== Cer 18:1;O2/34:1;O(FA 18:2) ==

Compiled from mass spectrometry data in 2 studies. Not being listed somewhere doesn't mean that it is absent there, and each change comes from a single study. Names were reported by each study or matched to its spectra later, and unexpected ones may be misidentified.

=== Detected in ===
- epidermis (Mus musculus); 1 study
- skin (Mus musculus); 1 study

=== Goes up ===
- Fatp4 knockout with Fatp1 transgene vs Fatp4 knockout, in ceramide fraction of free lipids from epidermis of newborn mice: 4.3-fold (n=4)

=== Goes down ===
- Fatp4 knockout vs heterozygous control, in ceramide fraction of free lipids from epidermis of newborn mice: 4.4-fold (n=4)